Title: Lys-Phe

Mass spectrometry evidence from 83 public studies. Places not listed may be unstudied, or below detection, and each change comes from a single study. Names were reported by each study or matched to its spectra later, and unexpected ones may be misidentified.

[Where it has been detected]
- feces (Mus musculus): 16 studies
- feces (Homo sapiens): 11 studies
- colon contents (Mus musculus): 4 studies
- cecal contents (Gallus gallus): 2 studies
- intestinal contents (Larimichthys crocea): 2 studies
- cecal contents (Mus musculus): 2 studies
- intestinal contents (Acrossocheilus fasciatus): 1 study
- salivary gland (Aedes aegypti): 1 study
- cultured cells (Alexandrium pacificum): 1 study
- whole plant (Arabidopsis thaliana): 1 study
- leaf (Arabidopsis thaliana): 1 study
- leaf (Arabidopsis thaliana with Pseudomonas syringae): 1 study
- polyp (Aurelia coerulea): 1 study
- polyp (Aurelia coerulea with Bacillus paramycoides): 1 study
- fruiting body (Auricularia heimuer): 1 study
- leaf (Avena sativa): 1 study
- coelomic fluid (Azumapecten farreri): 1 study
- cultured cells (Bacillus siamensis): 1 study
- antler tip mesenchyme (Cervus nippon): 1 study
- seed (Chenopodium album): 1 study
- seed (Chenopodium formosanum): 1 study
- seed (Chenopodium quinoa): 1 study
- root (Cucurbita pepo): 1 study
- hindgut (Cyprinus carpio): 1 study
- hindgut (Cyprinus carpio with Aeromonas hydrophila): 1 study
- intestine (Eleutheronema tetradactylum): 1 study
- liver (Eleutheronema tetradactylum): 1 study
- leaf (Ginkgo biloba): 1 study
- leaf (Glycine max): 1 study
- root (Glycine max): 1 study
- seed (Glycine max): 1 study
- stem (Glycine max): 1 study
- HEK293 cells (Homo sapiens): 1 study
- AGS cells (Homo sapiens): 1 study
- saliva (Homo sapiens): 1 study
- cultured cells (Klebsiella pneumoniae): 1 study
- intestinal contents (Mus musculus): 1 study
- tumor-associated macrophages (Mus musculus): 1 study
- liver (Mus musculus): 1 study
- blood serum (Mus musculus): 1 study
- hepatocellular carcinoma (Mus musculus): 1 study
- feces (Mus musculus with Limosilactobacillus fermentum): 1 study
- intestine (Mus musculus): 1 study
- CD4+ T cells (Mus musculus): 1 study
- gut contents (Mus musculus): 1 study
- NIH-3T3 cells (Mus musculus): 1 study
- feces (Ovis aries): 1 study
- rhizome (Paris fargesii): 1 study
- rhizome (Paris forrestii): 1 study
- rhizome (Paris polyphylla): 1 study
- rhizome (Paris polyphylla var. yunnanensis): 1 study
- gill (Penaeus vannamei): 1 study
- feces (Rhinolophus ferrumequinum): 1 study
- cultured cells (Salmonella enterica): 1 study
- shoot (Secale cereale): 1 study
- leaf (Solanum lycopersicum): 1 study
- cultured cells (Streptomyces virginiae): 1 study
- pasture forage (microbial community): 1 study

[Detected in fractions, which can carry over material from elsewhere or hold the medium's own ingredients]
- cell suspension culture, soluble fraction (Arabidopsis thaliana): 1 study
- cultured cells, culture medium (Enterococcus faecium): 1 study
- cultured cells, culture medium (Lacticaseibacillus rhamnosus): 1 study
- cultured cells, culture medium (Rhizopus microsporus): 1 study
- cultured cells, culture medium (Saccharomyces cerevisiae): 1 study
- cultured cells, culture medium (Saccharomyces cerevisiae with Weissella confusa): 1 study
- cultured cells, culture medium (Streptomyces sp. HU2014): 1 study
- cultured cells, culture medium (Weissella confusa): 1 study
- synthetic bacterial community culture, culture medium (microbial community): 1 study

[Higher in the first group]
- feces of mice | cefoperazone in drinking water vs clean water | 1.8-fold (n=5)
- polyps of the moon jellyfish Aurelia coerulea | co-culture with Bacillus SG15 vs seawater, 32 days | 3-fold (n=6)

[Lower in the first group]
- cecal contents of mice | intestinal Muc2 knockout vs wild type, both with cerulein-induced acute pancreatitis | 3.6-fold (n=5)
- colonic contents of male C57BL/6 mice | DSS-induced colitis vs healthy | 8.9-fold (n=8)
- feces of mice | 10 ppm arsenic vs no arsenic, conventional mice | 2.6-fold (n=5)